Title: PC O-18:0_20:3

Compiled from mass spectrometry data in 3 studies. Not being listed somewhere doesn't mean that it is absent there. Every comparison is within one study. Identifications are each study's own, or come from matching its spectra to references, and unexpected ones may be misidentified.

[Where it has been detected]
blood plasma (Homo sapiens)	2 studies
blood (Homo sapiens)	1 study
colorectal tumor (Homo sapiens)	1 study